LPA 18:0

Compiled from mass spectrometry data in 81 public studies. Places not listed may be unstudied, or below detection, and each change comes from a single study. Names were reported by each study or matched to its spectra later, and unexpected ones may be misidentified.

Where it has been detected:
• blood serum (Mus musculus) [8 studies]
• feces (Mus musculus) [4 studies]
• liver (Mus musculus) [3 studies]
• intestinal contents (Cyprinus carpio) [2 studies]
• feces (Homo sapiens) [2 studies]
• blood serum (Homo sapiens) [2 studies]
• heart (Mus musculus) [2 studies]
• intestinal contents (Mus musculus) [2 studies]
• blood plasma (Rattus norvegicus) [2 studies]
• blood serum (Rattus norvegicus) [2 studies]
• salivary gland (Aedes aegypti) [1 study]
• skin (Ahaetulla prasina) [1 study]
• rumen fluid (Bos taurus) [1 study]
• milk (Bos taurus) [1 study]
• cultured cells (Candida albicans) [1 study]
• ovary (Canis lupus familiaris) [1 study]
• lung (Canis lupus familiaris) [1 study]
• lung (Canis lupus familiaris with Toxocara canis) [1 study]
• milk (Capra hircus) [1 study]
• ovary (Capra hircus) [1 study]
• feces (Cervus elaphus) [1 study]
• antler tip mesenchyme (Cervus nippon) [1 study]
• brain (Eleutheronema tetradactylum) [1 study]
• liver (Eleutheronema tetradactylum) [1 study]
• milk (Equus asinus) [1 study]
• blood serum (Felis catus) [1 study]
• liver (Gallus gallus) [1 study]
• fermented soybean (Glycine max) [1 study]
• HL-60 cells (Homo sapiens) [1 study]
• myometrium (Homo sapiens) [1 study]
• HCT116 cells (Homo sapiens) [1 study]
• A549 cells (Homo sapiens) [1 study]
• saliva (Homo sapiens) [1 study]
• breast milk (Homo sapiens) [1 study]
• seminal plasma (Homo sapiens) [1 study]
• N/TERT-1 cells (Homo sapiens) [1 study]
• sputum (Homo sapiens) [1 study]
• meconium (Homo sapiens) [1 study]
• PANC-1 cells (Homo sapiens) [1 study]
• intestinal contents (Larimichthys crocea) [1 study]
• shoot (Lavandula angustifolia) [1 study]
• seed (Medicago truncatula) [1 study]
• blood serum (Moschus berezovskii) [1 study]
• oral squamous cell carcinoma (Mus musculus) [1 study]
• gastrocnemius muscle (Mus musculus) [1 study]
• heart left ventricle (Mus musculus) [1 study]
• colon contents (Mus musculus) [1 study]
• colon (Mus musculus) [1 study]
• jejunum (Mus musculus) [1 study]
• frontal lobe (Mus musculus) [1 study]
• hippocampus (Mus musculus) [1 study]
• skin (Mus musculus) [1 study]
• intestinal contents (Mus musculus with Escherichia coli) [1 study]
• placenta (Mus musculus) [1 study]
• cecal contents (Mus musculus) [1 study]
• brown adipose tissue (Mus musculus) [1 study]
• megakaryocytes (Mus musculus) [1 study]
• colonic contents (Ovis aries) [1 study]
• longissimus dorsi muscle (Ovis aries) [1 study]
• root (Prunus mume with Prunus persica) [1 study]
• root (Prunus mume) [1 study]
• liver (Rattus norvegicus) [1 study]
• cecal content (Rattus norvegicus) [1 study]
• cultured cells (Saccharomyces cerevisiae) [1 study]
• sausage (Sus scrofa) [1 study]
• liver (Sus scrofa) [1 study]
• blood serum (Sus scrofa) [1 study]
• larva (Tenebrio molitor) [1 study]
• compost (microbial community with Agaricus bisporus) [1 study]
• fermented soybean (microbial community with Glycine max) [1 study]
• hindgut (microbial community with Bombus terrestris) [1 study]

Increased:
• blood plasma of 40-week-old rats | spontaneously hypertensive rats vs Wistar-Kyoto rats | 3.9× (n=6)
• blood serum of BALB/c mice | co-housed with pet store mice (4 weeks) vs specific pathogen-free, BALB/c | 2.1× (n=6)
• serum of male C57BL/6 mice | high-dose Artemisia argyi aqueous extract pretreatment vs none, both given intratracheal LPS | 4.6× (n=5)
• feces of Gansu red deer (Cervus elaphus kansuensis) | wild vs captive red deer | 18× (n=6)
• megakaryocytes from bone marrow of C57BL/6J mice | Triacsin C vs DMSO vehicle, both 7 days with thrombopoietin | 3.4× (n=3)
• megakaryocytes from bone marrow of C57BL/6J mice | day 7 thrombopoietin culture vs freshly isolated day 0 | 3.3× (n=3)
• rumen fluid of Holstein heifers | summer heat stress vs normal period, heifers | 1.7× (n=6)

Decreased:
• ovary of dogs | folic acid supplementation vs control | 20× (n=3)
• thioglycollate-elicited peritoneal macrophages of 12-week-old C57BL/6 mice | FACS sorting vs directly pelleted | 1.9× (n=5)